# Positive-mode neutral lipid levels across normal development and oxygen-induced retinopathy in mouse retina

Mouse pups were exposed to 75% oxygen from postnatal day 7 to 12 and then returned to room air, which induces retinal hypoxia and pathological neovascularization peaking around postnatal day 17. Retinas from these pups and from age-matched room-air controls were collected at several ages. Their neutral lipids (triacylglycerols, cholesteryl esters, diacylglycerols, coenzyme Q) were measured by positive-mode reverse-phase LC-MS.

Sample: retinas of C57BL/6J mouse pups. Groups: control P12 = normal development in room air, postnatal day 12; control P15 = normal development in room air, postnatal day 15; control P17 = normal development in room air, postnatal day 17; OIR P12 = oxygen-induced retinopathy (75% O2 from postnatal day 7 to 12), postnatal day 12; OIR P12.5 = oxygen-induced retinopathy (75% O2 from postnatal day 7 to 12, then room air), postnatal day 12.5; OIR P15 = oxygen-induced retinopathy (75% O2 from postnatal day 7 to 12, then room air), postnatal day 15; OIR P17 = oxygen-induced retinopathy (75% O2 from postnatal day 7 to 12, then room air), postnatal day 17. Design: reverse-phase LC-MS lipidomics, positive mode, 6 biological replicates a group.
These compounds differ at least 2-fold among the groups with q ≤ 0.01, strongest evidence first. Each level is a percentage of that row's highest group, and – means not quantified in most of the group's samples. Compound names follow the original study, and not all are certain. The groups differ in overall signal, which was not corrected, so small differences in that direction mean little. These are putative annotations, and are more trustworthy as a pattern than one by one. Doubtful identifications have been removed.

| metabolite | control P12 | control P15 | control P17 | OIR P12 | OIR P12.5 | OIR P15 | OIR P17 |
| --- | --- | --- | --- | --- | --- | --- | --- |
| CE 18:1 | 63 | 16 | 3 | 71 | 100 | 16 | 20 |
| CE 20:3 | 100 | 38 | 5 | 31 | 43 | 17 | 21 |
| CE 16:1 | 80 | 21 | 8 | 93 | 100 | 18 | 22 |
| CE 22:4 | 100 | 41 | 5 | 47 | 64 | 23 | 23 |
| CE 20:1 | 70 | 26 | 5 | 93 | 100 | 25 | 21 |
| CE 18:3 | 100 | 29 | 6 | 43 | 51 | 24 | 43 |
| CE 20:2 | 100 | 32 | 4 | 64 | 77 | 18 | 21 |
| CE 22:5 | 100 | 52 | 7 | 57 | 73 | 31 | 27 |
| TG 16:0_18:2_18:2 | 34 | 20 | 14 | 15 | 20 | 45 | 100 |
| TG 16:0_18:1_18:2 | 29 | 20 | 14 | 19 | 25 | 41 | 100 |
| TG 16:0_18:2_22:6 | 40 | 48 | 44 | 16 | 20 | 56 | 100 |
| TG 16:0_18:0_20:4 | 27 | 36 | 41 | 15 | 21 | 46 | 100 |
| TG 18:1_18:2_22:6 | 41 | 50 | 48 | 17 | 20 | 56 | 100 |
| CE 18:2 | 100 | 32 | 11 | 39 | 44 | 24 | 74 |
| TG 16:0_18:1_18:1 | 32 | 25 | 19 | 36 | 43 | 49 | 100 |
| TG 16:0_18:1_22:4 | 28 | 29 | 28 | 18 | 25 | 44 | 100 |
| TG 16:0_18:1_20:4 | 30 | 31 | 26 | 18 | 27 | 50 | 100 |
| TG 18:1_18:1_18:2 | 33 | 25 | 19 | 20 | 24 | 44 | 100 |
| TG 18:1_18:1_20:4 or TG 16:0_18:2_22:4 | 28 | 28 | 24 | 17 | 23 | 47 | 100 |
| TG 16:0_18:2_18:3 | 31 | 25 | 18 | 17 | 23 | 49 | 100 |
| TG 16:0_16:0_18:1 | 35 | 27 | 20 | 35 | 44 | 52 | 100 |
| TG 16:0_16:1_18:1 | 33 | 24 | 19 | 31 | 38 | 50 | 100 |
| TG 18:0_18:0_20:4 | 29 | 28 | 32 | 18 | 26 | 42 | 100 |
| TG 16:0_16:0_20:4 | 32 | 31 | 31 | 15 | 26 | 50 | 100 |
| TG 18:0_18:1_22:5 | 30 | 29 | 25 | 18 | 28 | 40 | 100 |
| TG 16:1_18:1_20:4 | 34 | 29 | 25 | 17 | 23 | 46 | 100 |
| CE 16:0 | 77 | 35 | 8 | 66 | 100 | 29 | 38 |
| TG 16:1_16:1_18:1 or TG 16:0_16:1_18:2 | 35 | 22 | 18 | 19 | 28 | 48 | 100 |
| TG 14:0_18:1_18:2 | 35 | 26 | 20 | 22 | 27 | 49 | 100 |
| CE 22:3 | 100 | 30 | 3 | 35 | 82 | 23 | 21 |
| TG 18:1_18:2_20:4 | 38 | 36 | 35 | 18 | 24 | 49 | 100 |
| CE 22:6 | 100 | 71 | 21 | 53 | 60 | 29 | 25 |
| TG 16:0_22:6_22:6 | 58 | 81 | 100 | 42 | 39 | 66 | 85 |
| Coenzyme Q10 | 60 | 82 | 100 | 41 | 48 | 73 | 97 |
| DG 18:0_22:6 | 53 | 94 | 100 | 22 | 38 | 63 | 84 |
| Coenzyme Q9 | 70 | 91 | 100 | 33 | 61 | 80 | 97 |
| TG 18:0_22:6_22:6 | 76 | 92 | 100 | 61 | 50 | 70 | 98 |

Cholesteryl esters are highest at postnatal day 12 to 12.5 and then fall, steeply in controls. At postnatal day 17 they remain several-fold higher in retinopathy retinas than in controls. Most triacylglycerols peak in retinopathy retinas at postnatal day 17, the stage of maximal neovascularization. Coenzyme Q9, Q10, DG 18:0_22:6 and 22:6-rich triacylglycerols instead rise from postnatal day 12 to 17 in both conditions, peaking in control retinas at postnatal day 17.